== SM 38:1;O2 ==

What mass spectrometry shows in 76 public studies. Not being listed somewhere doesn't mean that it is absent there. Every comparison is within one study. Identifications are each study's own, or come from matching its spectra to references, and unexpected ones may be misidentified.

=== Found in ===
* blood plasma (Homo sapiens) | 11 studies
* blood serum (Homo sapiens) | 6 studies
* liver (Mus musculus) | 5 studies
* heart (Mus musculus) | 4 studies
* blood serum (Mus musculus) | 3 studies
* blood plasma (Mus musculus) | 2 studies
* wing (Bombyx mori) | 1 study
* young adult (Caenorhabditis elegans) | 1 study
* lung (Canis lupus familiaris) | 1 study
* lung (Canis lupus familiaris with Toxocara canis) | 1 study
* semen (Capra hircus) | 1 study
* kidney marrow (Danio rerio) | 1 study
* Huh7 cells (Homo sapiens) | 1 study
* HL-60 cells (Homo sapiens) | 1 study
* skeletal muscle (Homo sapiens) | 1 study
* heart left ventricle (Homo sapiens) | 1 study
* colorectal tumor (Homo sapiens) | 1 study
* neuroblastoma PDX-derived organoid cells (Homo sapiens) | 1 study
* HCT116 cells (Homo sapiens) | 1 study
* DLD-1 cells (Homo sapiens) | 1 study
* tear fluid (Homo sapiens) | 1 study
* urine (Homo sapiens) | 1 study
* seminal plasma (Homo sapiens) | 1 study
* N/TERT-1 cells (Homo sapiens) | 1 study
* breast milk (Homo sapiens) | 1 study
* bronchial epithelial lining fluid (Homo sapiens) | 1 study
* sputum (Homo sapiens) | 1 study
* Ramos cells (Homo sapiens) | 1 study
* feces (Homo sapiens) | 1 study
* lung (Homo sapiens) | 1 study
* HepG2 cells (Homo sapiens) | 1 study
* THP-1 macrophages (Homo sapiens) | 1 study
* brain organoids (Homo sapiens) | 1 study
* AGS cells (Homo sapiens) | 1 study
* AGS cells (Homo sapiens with Human gammaherpesvirus 4) | 1 study
* corpus callosum (Homo sapiens) | 1 study
* breast cancer cell lines (Homo sapiens) | 1 study
* striatum (Mus musculus) | 1 study
* cancer-associated adipocytes (Mus musculus) | 1 study
* gastrocnemius muscle (Mus musculus) | 1 study
* spleen B cells (Mus musculus) | 1 study
* C2C12 cells (Mus musculus) | 1 study
* colon contents (Mus musculus) | 1 study
* colon contents (Mus musculus with Toxoplasma gondii) | 1 study
* brain (Mus musculus) | 1 study
* inner ear (Mus musculus) | 1 study
* epididymal white adipose tissue (Mus musculus) | 1 study
* skeletal muscle (Mus musculus) | 1 study
* visceral white adipose tissue (Mus musculus) | 1 study
* embryonic stem cells (Mus musculus) | 1 study
* brown adipose tissue (Mus musculus) | 1 study
* hippocampus (Mus musculus) | 1 study
* alveolar macrophages (Mus musculus) | 1 study
* skeletal muscle satellite cells (Ovis aries) | 1 study
* blood serum (Rattus norvegicus) | 1 study
* feces (Rattus norvegicus) | 1 study
* kidney (Rattus norvegicus) | 1 study
* heart (Sus scrofa) | 1 study
* blood serum (Sus scrofa) | 1 study

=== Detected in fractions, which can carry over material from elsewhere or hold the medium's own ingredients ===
* BV-2 cells, culture medium (Mus musculus) | 1 study

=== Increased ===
* human tear fluid collected on Schirmer strips; dry eye disease vs healthy: 1.8× (n=3)
* wings of Bombyx mori pupae at stage P3; ApoD2 knockout vs wild type: 1.6× (n=4)

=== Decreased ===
* human AGS gastric carcinoma cells; Epstein-Barr virus infected vs uninfected, both untreated: 2× (n=3)
* human AGS gastric carcinoma cells; C6-ceramide vs DMSO, uninfected cells: 2.3× (n=3)
* human AGS gastric carcinoma cells; C6-ceramide vs DMSO, EBV-infected cells: 2× (n=3)
* human HepG2 hepatoma cells; palmitate (0.25 mM, 24 h) vs untreated: 1.7× (n=3)